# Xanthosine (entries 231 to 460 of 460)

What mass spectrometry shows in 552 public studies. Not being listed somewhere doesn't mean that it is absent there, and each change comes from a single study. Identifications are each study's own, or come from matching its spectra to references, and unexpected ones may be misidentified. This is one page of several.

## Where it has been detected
- epididymal white adipose tissue (Mus musculus) [1 study]
- visceral white adipose tissue (Mus musculus) [1 study]
- embryonic stem cells (Mus musculus) [1 study]
- prostate (Mus musculus) [1 study]
- fetal serum (Mus musculus) [1 study]
- embryonic fibroblasts (Mus musculus) [1 study]
- peritoneal macrophages (Mus musculus) [1 study]
- bone marrow-derived macrophages (Mus musculus) [1 study]
- striatum (Mus musculus) [1 study]
- blood serum (Mus musculus with Babesia microti) [1 study]
- articular cartilage (Mus musculus) [1 study]
- quadriceps muscle (Mus musculus) [1 study]
- bone marrow stromal cells (Mus musculus) [1 study]
- bone marrow monocytes (Mus musculus) [1 study]
- leaf (Nicotiana tabacum) [1 study]
- cultured cells (Nostoc sp.) [1 study]
- longissimus dorsi muscle (Oryctolagus cuniculus) [1 study]
- abdominal aorta (Oryctolagus cuniculus) [1 study]
- blood plasma (Ovis aries) [1 study]
- rumen fluid (Ovis aries) [1 study]
- colonic contents (Ovis aries) [1 study]
- feces (Ovis aries) [1 study]
- longissimus dorsi muscle (Ovis aries) [1 study]
- feces (Panthera tigris altaica) [1 study]
- rhizome (Paris fargesii) [1 study]
- rhizome (Paris forrestii) [1 study]
- rhizome (Paris polyphylla) [1 study]
- rhizome (Paris polyphylla var. yunnanensis) [1 study]
- cultured cells (Pasteurella multocida) [1 study]
- mycelium (Penicillium italicum) [1 study]
- hemolymph (Plagiodera versicolora) [1 study]
- cultured cells (Prochlorococcus marinus) [1 study]
- cultured cells (Proteus mirabilis) [1 study]
- cultured cells (Prymnesium polylepis) [1 study]
- cultured cells (Pseudomonas umsongensis) [1 study]
- colon (Rattus norvegicus) [1 study]
- lung (Rattus norvegicus) [1 study]
- kidney (Rattus norvegicus) [1 study]
- myocardium (Rattus norvegicus) [1 study]
- trigeminal nucleus caudalis (Rattus norvegicus) [1 study]
- left ventricle (Rattus norvegicus) [1 study]
- hippocampus (Rattus norvegicus) [1 study]
- CTX TNA2 cells (Rattus norvegicus) [1 study]
- feces (Rhinolophus ferrumequinum) [1 study]
- cultured cells (Saccharomyces cerevisiae) [1 study]
- gill (Scapharca subcrenata) [1 study]
- shoot (Secale cereale) [1 study]
- intestine (Seriola dumerili) [1 study]
- liver (Silurus meridionalis) [1 study]
- intestinal contents (Siniperca chuatsi) [1 study]
- leaf (Solanum tuberosum) [1 study]
- shoot (Solanum tuberosum) [1 study]
- seed (Sorghum bicolor) [1 study]
- whole plant (Spirodela polyrhiza) [1 study]
- cultured cells (Streptococcus pneumoniae) [1 study]
- cultured cells (Streptomyces clavuligerus) [1 study]
- cultured cells (Streptomyces coelicolor) [1 study]
- cultured cells (Streptomyces virginiae) [1 study]
- blood plasma (Sus scrofa) [1 study]
- feces (Sus scrofa) [1 study]
- biceps femoris muscle (Sus scrofa) [1 study]
- cervix (Sus scrofa) [1 study]
- endometrium (Sus scrofa) [1 study]
- jejunum (Sus scrofa) [1 study]
- heart (Sus scrofa) [1 study]
- ileum (Sus scrofa) [1 study]
- jejunal contents (Sus scrofa) [1 study]
- cultured cells (Synechococcus sp.) [1 study]
- feces (Taeniopygia guttata) [1 study]
- pupa (Telenomus remus) [1 study]
- cultured cells (Tetraselmis chuii) [1 study]
- feces (Trachemys scripta elegans) [1 study]
- fruiting body (Tremella fuciformis) [1 study]
- cultured cells (Trichosporon asahii) [1 study]
- grain (Triticum aestivum) [1 study]
- seed (Ulmus parvifolia) [1 study]
- leaf (Vitis vinifera) [1 study]
- cultured cells (Yarrowia lipolytica) [1 study]
- leaf (Zea mays) [1 study]
- compost (microbial community) [1 study]
- aerobic granular sludge (microbial community) [1 study]
- soil (microbial community with Glycine max) [1 study]
- rhizosphere soil (microbial community with Zea mays) [1 study]
- anaerobic microcosm (microbial community) [1 study]
- plastisphere (microbial community) [1 study]
- rhizosphere (microbial community with Nicotiana tabacum) [1 study]
- supragingival dental plaque (microbial community with Homo sapiens) [1 study]
- stinky tofu brine (microbial community with Glycine max) [1 study]
- hindgut (microbial community with Bombus terrestris) [1 study]
- seawater (microbial community) [1 study]
- rhizosphere soil (microbial community with Glycine max) [1 study]

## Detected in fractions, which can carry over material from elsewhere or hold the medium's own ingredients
- cultured cells, culture medium (Akkermansia muciniphila) [1 study]
- cultured cells, extracellular vesicles (Alicyclobacillus acidoterrestris) [1 study]
- cell suspension culture, soluble fraction (Arabidopsis thaliana) [1 study]
- cultured cells, culture medium (Aspergillus fumigatus) [1 study]
- cultured cells, extracellular vesicles (Bacillus subtilis) [1 study]
- cultured cells, culture medium (Bacillus subtilis) [1 study]
- cultured cells, culture medium (Bifidobacterium animalis) [1 study]
- root apoplastic fluid, culture medium (Brassica rapa with Pseudomonas sp.) [1 study]
- duodenum, mucus (Camelus bactrianus) [1 study]
- jejunum, mucus (Camelus bactrianus) [1 study]
- ileum, mucus (Camelus bactrianus) [1 study]
- cultured cells, culture medium (Enterococcus faecalis) [1 study]
- cultured cells, culture medium (Escherichia coli) [1 study]
- cultured cells, outer membrane vesicles (Escherichia coli) [1 study]
- culture medium (Escherichia coli) [1 study]
- root, root exudate (Gardenia jasminoides) [1 study]
- seawater, dissolved metabolites (Gorgonia ventalina) [1 study]
- root exudate (Haloxylon ammodendron) [1 study]
- PANC-1 cells, culture medium (Homo sapiens) [1 study]
- urine, extracellular vesicles (Homo sapiens) [1 study]
- adipocytes, culture medium (Homo sapiens) [1 study]
- gastric cancer organoids, culture medium (Homo sapiens) [1 study]
- HepG2 cells, culture medium (Homo sapiens) [1 study]
- HCE-T cells, culture medium (Homo sapiens) [1 study]
- cultured cells, culture medium (Klebsiella aerogenes) [1 study]
- cultured cells, culture medium (Lactobacillus rhamnosus) [1 study]
- cultured cells, outer membrane vesicles (Lactococcus lactis) [1 study]
- cultured cells, culture medium (Limosilactobacillus fermentum) [1 study]
- cultured cells, culture medium (Micromonas pusilla) [1 study]
- cultured cells, culture medium (Morganella morganii) [1 study]
- proximal colon, mucus (Mus musculus) [1 study]
- mid colon, mucus (Mus musculus) [1 study]
- distal colon, mucus (Mus musculus) [1 study]
- MSIE cells, culture medium (Mus musculus) [1 study]
- root, root exudates (Musa acuminata) [1 study]
- seawater, dissolved metabolites (Plexaura homomalla) [1 study]
- seawater, dissolved metabolites (Porites astreoides) [1 study]
- cultured cells, culture medium (Proteus mirabilis) [1 study]
- cultured cells, culture medium (Providencia stuartii) [1 study]
- cultured cells, culture medium (Pseudarthrobacter oxydans) [1 study]
- seawater, dissolved metabolites (Pseudodiploria strigosa) [1 study]
- seawater, dissolved metabolites (Ramicrusta textilis) [1 study]
- cultured cells, culture medium (Rhizopus microsporus) [1 study]
- seawater, dissolved metabolites (Siderastrea siderea) [1 study]
- cultured cells, culture medium (Staphylococcus aureus) [1 study]
- cultured cells, culture medium (Streptomyces sp. HU2014) [1 study]
- cultured cells, culture medium (Thalassiosira pseudonana with Polaribacter dokdonensis) [1 study]
- coral reef seawater, dissolved fraction (microbial community) [1 study]
- seawater, dissolved metabolites (microbial community) [1 study]
- hydrothermal vent fluid, dissolved organic matter (microbial community) [1 study]

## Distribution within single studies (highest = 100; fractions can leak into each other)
- Camelus bactrianus: ileum mucus 100, jejunum mucus 77, duodenum mucus 8

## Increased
- blood serum of BALB/c mice; co-housed with pet store mice (4 weeks) vs specific pathogen-free, BALB/c: 1.8× (n=6)
- blood serum of 13-day-old neonatal mice; experimental NEC vs healthy control: 5.6× (n=4)
- blood serum from adult men; COVID-19 vs healthy, in men: 1.5× (n=10)
- serum of male Sprague-Dawley rats; high humidity (14 days) vs standard humidity: 3.7× (n=6)
- mid-brain segment including basal ganglia of C57BL/6 mice; postnatal day 56 vs postnatal day 21, vehicle-treated: 1.5× (n=6)
- splenic CD8+ T cells from 8-week-old C57BL/6J mice, cultured in vitro; 48 h activation vs naive (0 h): 2.7× (n=3)
- Aeromonas veronii C4 cells; ssrA (tmRNA) deletion vs wild type: 2.4× (n=6)
- colonies of Bacillus siamensis BT-9-1 grown on YM agar; saline-alkali stress (pH 8.5, 0.5% NaCl) vs normal medium: 6× (n=3)
- mycelium of Streptomyces strain KH13 (Streptomyces virginiae) scraped from CPDA plates; confrontation culture with fungal pathogen vs KH13 grown alone: 2.6× (n=3)
- cultured cells of the coccolithophore Gephyrocapsa oceanica RCC1303; phosphorus stress vs nutrient replete: 3× (n=3)
- cultured cells of the raphidophyte Heterosigma akashiwo CCMP2393; nitrogen stress vs nutrient replete: 4.5× (n=3)
- cultured cells of the haptophyte Prymnesium (Chrysochromulina) polylepis CCMP1757; nitrogen stress vs nutrient replete: 4.6× (n=3)
- cultured cells of the haptophyte Prymnesium (Chrysochromulina) polylepis CCMP1757; phosphorus stress vs nutrient replete: 3.1× (n=3)
- Schizosaccharomyces pombe 972 h- cells grown in EMM2 minimal medium; 0.02% glucose (starvation) vs 2% glucose: 3.8× (n=3)
- Streptococcus pneumoniae D39 cells grown in chemically defined medium; spxB mutant vs wild type: 1.8× (n=6)
- Escherichia coli K-12 cells grown in shake flasks; stationary phase (3 d) vs exponential phase, on glucose: 44× (n=3)
- Trichosporon asahii yeast cells cultured in YPD medium; fluconazole-resistant vs fluconazole-sensitive strain, both untreated: 3.5× (n=6)
- BHI culture supernatant of Parabacteroides distasonis NSP007; live P. distasonis culture vs heat-killed inoculum (24 h in BHI): 3.8× (n=3)
- mucus layer scraped from the distal colon of mice; 4-day antibiotics vs untreated, distal colon: 2.4× (n=8)
- embryos of developing Juglans mandshurica fruit; 50 vs 30 days after pollination: 4.2× (n=3)
- embryos of developing Juglans mandshurica fruit; 70 vs 30 days after pollination: 2× (n=3)
- feces of mice; control purified diet vs chow: 4.3× (n=5)
- rectal feces of Hu sheep lambs; after weaning vs before weaning: 12× (n=13)
- colonic feces of Sprague-Dawley rats; podophyllotoxin vs control: 3.9× (n=7)
- feces of male C57BL/6J mice; azithromycin exposure vs no antibiotic: 40× (n=10)
- feces of gnotobiotic C57BL/6J mice; yeast colonization vs germ-free, at 9 weeks: 1.6× (n=4)
- feces of female C57BL/6J mice; antibiotic treatment vs untreated: 6.6× (n=8)
- dehusked grain of Hassawi red rice (Oryza sativa); hd4 mutant vs wild type: 1.5× (n=3)
- left ventricular myocardium of male C57BL/6J mice; myocardial ischemia-reperfusion (infarct border zone) vs sham: 1.7× (n=8)
- hippocampus of male C57BL/6J mice; chronic unpredictable mild stress (4 weeks) vs unstressed control: 2.2× (n=6)
- human Huh7 hepatocellular carcinoma cells; CHML knockout vs parental: 2.6× (n=6)
- intestinal contents of largemouth bass (Micropterus salmoides); high-fat diet vs control diet: 3.3× (n=6)
- leaves of potato (Solanum tuberosum) plantlets; P. infestans 96 hpi vs before inoculation, susceptible cultivar Favorita: 25× (n=6)
- liver of juvenile southern catfish (Silurus meridionalis); 10% fish meal replaced by Candida utilis vs basal fish meal diet: 1.6× (n=5)
- dorsolateral prostate lobes of 24-week-old FVB mice; Hi-MYC vs wild type, both on control diet: 2.1× (n=6)
- dorsolateral prostate lobes of 24-week-old FVB mice; Hi-MYC vs wild type, both on high-fat diet: 2.2× (n=6)
- roots of soil-grown Arabidopsis thaliana plants; rsl2 rsl4 double mutant vs wild type Col-0: 2.6× (n=3)
- developing grains of Sorghum bicolor 32 days after flowering; glutinous cultivar GJH1 vs non-glutinous cultivar BTx623: 4.8× (n=3)
- tempe made from Glycine max soybeans fermented with a Rhizopus starter; sonication 30 min at 20 °C vs no sonication: 1.9× (n=3)
- tempe made from Glycine max soybeans fermented with a Rhizopus starter; sonication 45 min at 20 °C vs no sonication: 1.6× (n=3)

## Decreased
- human A549 lung carcinoma cells; Newcastle disease virus infection (MOI 3, 24 h) vs mock: 1.7× (n=5)
- blood serum of 13-day-old neonatal mice; B. infantis YLGB-1496 low dose vs saline, both with experimental NEC: 3.6× (n=4)
- blood serum of LPS-treated mice; high-fat diet vs normal diet, both with LPS: 14× (n=6)
- blood serum of 7-week-old female C57BL/6 mice; Charles River (hyperparasitemia-susceptible) vs Jackson (resistant) vendor mice: 2.2× (n=6)
- blood serum of 7-week-old female C57BL/6 mice; Envigo (hyperparasitemia-susceptible) vs Jackson (resistant) vendor mice: 3.8× (n=6)
- serum of female BALB/c mice; Babesia microti infection, 9 days vs non-infected: 1.7× (n=8)
- cecal contents of male C57BL/6J mice; high-fat diet vs normal chow, both under normal light/dark cycle: 4.1× (n=6)
- brain heart infusion broth culture medium of Fusobacterium mortiferum ATCC 25557; broth after Fusobacterium mortiferum growth vs uninoculated broth: 4× (n=4)
- exosomes (extracellular vesicles) isolated from cultures of Alicyclobacillus acidoterrestris DSM 3922; acid stress at pH 2.5 vs control at pH 4.0: 9× (n=4)
- Schizosaccharomyces pombe 972 h- cells grown in EMM2 minimal medium; 0.03% glucose vs 2% glucose: 1.7× (n=3)
- Schizosaccharomyces pombe 972 h- cells grown in EMM2 minimal medium; 0.04% glucose vs 2% glucose: 7.1× (n=3)
- Schizosaccharomyces pombe 972 h- cells grown in EMM2 minimal medium; 0.08% glucose vs 2% glucose: 7.3× (n=3)
- Schizosaccharomyces pombe 972 h- cells grown in EMM2 minimal medium; 0.1% glucose vs 2% glucose: 4.8× (n=3)
- Streptococcus pneumoniae D39 cells grown in chemically defined medium; manganese stress vs untreated: 6.6× (n=6)
- Streptococcus suis ATCC 700794 cells grown in Todd-Hewitt broth to exponential phase; tylosin-selected macrolide-resistant strain vs sensitive parent strain: 5.8× (n=6)
- wild-type Schizosaccharomyces pombe 972 h- cells grown in EMM2 medium; 30 min nitrogen starvation vs before starvation: 1.7× (n=3)
- wild-type Schizosaccharomyces pombe 972 h- cells grown in EMM2 medium; 60 min nitrogen starvation vs before starvation: 2.1× (n=3)
- DMEM/F12 culture medium; E. coli-conditioned vs fresh DMEM/F12 medium: 8.2× (n=5)
- immortalized mouse embryonic fibroblasts (Pkm2 floxed, Cre-ER); Pkm2 knockout (4-hydroxytamoxifen-induced Cre-ER) vs wild type: 1.5× (n=4)
- lower esophagus of male Wistar rats; surgically induced reflux esophagitis vs sham surgery, both given saline: 2.7× (n=6)
- stool of human infants vs stool of postpartum mothers; infants vs their mothers, 3 months postpartum: 9.3× (n=41)
- feces of C57BL/6J mice; DSS-induced colitis vs control: 6.6× (n=5)
- feces of mice; antibiotic treatment vs none, both PRV-infected (2 dpi): 4.1× (n=4)
- feces of mice; high-fat diet vs control diet: 2.9× (n=3)
- feces of gnotobiotic C57BL/6J mice; bacterial colonization vs germ-free, at 9 weeks: 9.8× (n=4)
- feces of gnotobiotic C57BL/6J mice; bacteria plus yeast colonization vs germ-free, at 9 weeks: 13× (n=4)
- feces of gnotobiotic C57BL/6J mice; bacteria plus yeasts vs yeasts alone, at 4 weeks: 3.2× (n=3)
- feces of Gansu red deer (Cervus elaphus kansuensis); wild vs captive red deer: 1.6× (n=6)
- heads of mixed-sex adult Drosophila melanogaster on the iso31 background; fumin mutant vs iso31 control: 3.5× (n=5)
- human nasopharyngeal carcinoma HONE-1 cells; IDH1 overexpression vs empty vector: 2.3× (n=6)
- intestinal contents of largemouth bass (Micropterus salmoides); dietary Cetobacterium somerae LY-01 vs none, both on a high-fat diet: 1.8× (n=6)
- liver of young male C57BL/6J mice; 2-h nighttime restricted feeding vs ad libitum regular diet: 1.6× (n=5)
- liver of male ICR mice; tetracycline vs saline: 2.1× (n=7)
- right hepatic lobe of mice; high-dose etomidate vs control: 2.2× (n=5)
- liver of 90-week-old Rhode Island Red hens; mild to moderate hepatic steatosis vs healthy liver: 2.9× (n=7)
- placenta of mouse embryos in late gestation; embryonic day 19.5 vs 15.5: 1.6× (n=6)
- mouse RAW 264.7 macrophage cells; H. pylori PMSS1 infection vs uninfected: 16× (n=4)
- rumen fluid of lactating Holstein cows vs rumen fluid of Holstein growing heifers; lactating cows vs growing heifers, normal period: 3.4× (n=6)
- developing seeds (R6 stage) of field-grown Glycine max; high-oil cultivar Liaodou 90 vs high-protein cultivar Liaodou 84: 2.9× (n=6)
- mature grains of Amaranthus cruentus; cultivar Hopi Red Dye vs Golden Giant: 1.8× (n=3)
- stems of Glycine max plants at 85 days; high-protein low-oil substitution line vs Suinong14: 1.5× (n=6)
- Changsha stinky tofu fermentation brine; 60 days vs 0 days of fermentation: 2.2× (n=6)
- bodies (thorax and abdomen) of adult male Drosophila melanogaster (w1118CS); refed with glucose (1 h) vs fasted, on control diet: 1.6× (n=5)
- bodies (thorax and abdomen) of adult male Drosophila melanogaster (w1118CS); refed with glucose (1 h) vs fasted, after 7 days of high sugar diet: 1.9× (n=5)
- bodies (thorax and abdomen) of adult male Drosophila melanogaster (w1118CS); high sugar diet (7 days) vs control diet, both fasted: 1.8× (n=5)
- bodies (thorax and abdomen) of adult male Drosophila melanogaster (w1118CS); high sugar diet (7 days) vs control diet, both refed with glucose: 2.4× (n=5)

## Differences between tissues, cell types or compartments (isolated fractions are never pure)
- Camelus bactrianus mucus; ileal vs duodenal Peyer's patches: 8.5× higher (n=6)
- Rattus norvegicus; striatum vs cortex, saline controls: 1.6× higher (n=5)